Serum metabolites across control, lung cancer model, gefitinib and probiotic groups in mice, negative-ion LC-MS

Mice carrying a model of non-small cell lung cancer were left untreated or given the probiotic Lactobacillus rhamnosus GG, the EGFR tyrosine kinase inhibitor gefitinib, or both, alongside control mice. Gefitinib is a standard targeted drug for EGFR-driven lung cancer whose common side effects include diarrhoea, rash and liver injury. Serum was profiled by untargeted negative-ion LC-MS.

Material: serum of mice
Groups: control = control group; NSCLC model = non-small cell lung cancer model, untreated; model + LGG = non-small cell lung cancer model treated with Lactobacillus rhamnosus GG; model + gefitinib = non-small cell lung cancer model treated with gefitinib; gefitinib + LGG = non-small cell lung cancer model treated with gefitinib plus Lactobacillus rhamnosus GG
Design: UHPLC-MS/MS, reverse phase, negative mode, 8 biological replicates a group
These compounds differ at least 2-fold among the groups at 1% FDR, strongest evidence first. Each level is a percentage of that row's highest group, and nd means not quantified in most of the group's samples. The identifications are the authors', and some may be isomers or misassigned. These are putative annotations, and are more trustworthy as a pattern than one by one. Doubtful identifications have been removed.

| Compound | control | NSCLC model | model + LGG | model + gefitinib | gefitinib + LGG |
| --- | --- | --- | --- | --- | --- |
| 2-Oxoglutaric acid | 41 | 30 | 37 | 100 | 48 |
| Taurochenodeoxycholic acid | 50 | 15 | 36 | 100 | 21 |
| Xanthurenic acid | 39 | 56 | 40 | 100 | 56 |
| Deoxycholic acid | 36 | 19 | 37 | 100 | 50 |
| Isobutyrylglycine | 100 | 84 | 76 | 34 | 74 |
| 3-Hydroxybutyric acid | 100 | 56 | 52 | 33 | 55 |
| N-Acetylphenylalanine | 49 | 55 | 62 | 100 | 65 |

Taurochenodeoxycholic acid, deoxycholic acid, 2-oxoglutaric acid and xanthurenic acid peak in mice given gefitinib alone and sit lower when the probiotic was added. Isobutyrylglycine and 3-hydroxybutyric acid are highest in control mice and lowest with gefitinib alone.